PI 18:0_20:3

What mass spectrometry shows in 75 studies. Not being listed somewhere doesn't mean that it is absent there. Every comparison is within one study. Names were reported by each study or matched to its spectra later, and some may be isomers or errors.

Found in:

- blood plasma (Homo sapiens); 7 studies
- blood serum (Homo sapiens); 5 studies
- liver (Mus musculus); 5 studies
- heart (Mus musculus); 5 studies
- brain (Mus musculus); 3 studies
- breast milk (Homo sapiens); 2 studies
- lung (Canis lupus familiaris); 1 study
- lung (Canis lupus familiaris with Toxocara canis); 1 study
- CHO-K1 cells (Cricetulus griseus); 1 study
- subcutaneous adipose tissue (Gallus gallus domesticus); 1 study
- blood (Homo sapiens); 1 study
- HEK293T cells (Homo sapiens); 1 study
- colorectal tumor (Homo sapiens); 1 study
- HCT116 cells (Homo sapiens); 1 study
- LIM1215 cells (Homo sapiens); 1 study
- NCI-H460 cells (Homo sapiens); 1 study
- HEC-1-B cells (Homo sapiens); 1 study
- tear fluid (Homo sapiens); 1 study
- N/TERT-1 cells (Homo sapiens); 1 study
- 786-O xenograft tumor (Homo sapiens with Mus musculus); 1 study
- SH-SY5Y cells (Homo sapiens); 1 study
- saliva (Homo sapiens); 1 study
- urine (Homo sapiens); 1 study
- meningioma (Homo sapiens); 1 study
- HepG2 cells (Homo sapiens); 1 study
- OVCAR-8 cells (Homo sapiens); 1 study
- 786-O cells (Homo sapiens); 1 study
- cerebral cortex (Homo sapiens); 1 study
- PANC-1 cells (Homo sapiens); 1 study
- SW1990 cells (Homo sapiens); 1 study
- breast cancer cell lines (Homo sapiens); 1 study
- gastrocnemius muscle (Mus musculus); 1 study
- striatum (Mus musculus); 1 study
- cancer-associated adipocytes (Mus musculus); 1 study
- skin wound (Mus musculus); 1 study
- blood plasma (Mus musculus); 1 study
- skin (Mus musculus); 1 study
- inguinal white adipose tissue (Mus musculus); 1 study
- tear fluid (Mus musculus); 1 study
- colon (Mus musculus); 1 study
- C2C12 cells (Mus musculus); 1 study
- hepatocytes (Mus musculus); 1 study
- blood serum (Mus musculus); 1 study
- liver tumor (Mus musculus); 1 study
- colorectal tumor (Mus musculus); 1 study
- colon contents (Mus musculus); 1 study
- colon contents (Mus musculus with Toxoplasma gondii); 1 study
- CD8-positive T cells (Mus musculus); 1 study
- kidney (Mus musculus); 1 study
- bone marrow-derived megakaryocytes (Mus musculus); 1 study
- megakaryocytes (Mus musculus); 1 study
- cerebral cortex (Mus musculus); 1 study
- retina (Mus musculus); 1 study
- alveolar macrophages (Mus musculus); 1 study
- skeletal muscle satellite cells (Ovis aries); 1 study
- blood serum (Rattus norvegicus); 1 study
- cardiomyocytes (Rattus norvegicus); 1 study
- blood plasma (Sus scrofa); 1 study
- backfat (Sus scrofa); 1 study
- liver (Sus scrofa); 1 study
- blubber (Tursiops truncatus); 1 study

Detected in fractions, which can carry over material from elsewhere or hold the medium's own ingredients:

- Huh7 cells, Golgi apparatus (Homo sapiens); 1 study
- adipocytes, culture medium (Homo sapiens); 1 study

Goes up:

- day 3 vs day 1 of megakaryocyte differentiation [megakaryocytes differentiated in culture with thrombopoietin from bone marrow cells of C57BL/6J mice]: 12× (n=3)
- day 7 vs day 1 of megakaryocyte differentiation [megakaryocytes differentiated in culture with thrombopoietin from bone marrow cells of C57BL/6J mice]: 13× (n=3)
- 48 h activation vs naive (0 h) [splenic CD8+ T cells from 8-week-old C57BL/6J mice, cultured in vitro]: 17× (n=3)
- 96 h after activation vs naive (0 h) [splenic CD8+ T cells from 8-week-old C57BL/6J mice, cultured in vitro]: 8.6× (n=3)
- acute Toxoplasma gondii ME49 infection (day 10) vs PBS-gavaged uninfected [colonic contents of female C57BL/6J mice]: 5.1× (n=6)
- avasimibe vs none, both on a high-fat diet [kidneys of 8-month-old female C57BL/6J mice]: 1.8× (n=3)
- oxygen-induced retinopathy vs normal development, postnatal day 12 [retinas of C57BL/6J mouse pups]: 1.7× (n=6)
- oxygen-induced retinopathy vs normal development, postnatal day 15 [retinas of C57BL/6J mouse pups]: 2.6× (n=6)
- oxygen-induced retinopathy vs normal development, postnatal day 17 [retinas of C57BL/6J mouse pups]: 2.2× (n=6)
- dry eye disease vs healthy [human tear fluid collected on Schirmer strips]: 2.7× (n=3)

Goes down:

- pre-IBD (high-fat diet plus antibiotics) vs healthy control [colon tissue of mice]: 1.5× (n=6)
- A769662 (8 h) vs DMSO [SV40 large T-immortalized mouse embryonic fibroblasts]: 1.6× (n=3)
- A769662 plus erastin vs erastin alone (8 h) [SV40 large T-immortalized mouse embryonic fibroblasts]: 1.7× (n=3)
- ischemia-reperfusion injury (45 days) vs uninjured, aged mice [kidneys of male C57BL/6J mice]: 1.6× (n=3)
- high-fat diet vs normal control chow [kidneys of 8-month-old female C57BL/6J mice]: 2.5× (n=3)
- MMD knockout vs non-targeting control [human OVCAR-8 ovarian carcinoma cells]: 2.3× (n=3)
- MBOAT7 sgRNA vs non-targeting sgRNA, both with empty vector [human OVCAR-8 ovarian carcinoma cells]: 4.3× (n=3)